# PC P-34:2

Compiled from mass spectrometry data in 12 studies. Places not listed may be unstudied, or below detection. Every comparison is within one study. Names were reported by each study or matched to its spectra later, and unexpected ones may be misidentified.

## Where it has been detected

blood plasma (Homo sapiens); 2 studies
lung (Canis lupus familiaris); 1 study
lung (Canis lupus familiaris with Toxocara canis); 1 study
skeletal muscle (Homo sapiens); 1 study
heart left ventricle (Homo sapiens); 1 study
breast milk (Homo sapiens); 1 study
HepG2 cells (Homo sapiens); 1 study
monocyte-derived macrophages (Homo sapiens with Mycobacterium tuberculosis); 1 study
gastrocnemius muscle (Mus musculus); 1 study
heart (Mus musculus); 1 study
liver (Mus musculus with Salmonella enterica); 1 study

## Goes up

thioglycollate-elicited peritoneal macrophages of 12-week-old C57BL/6 mice; FACS sorting vs directly pelleted: 1.8-fold (n=5)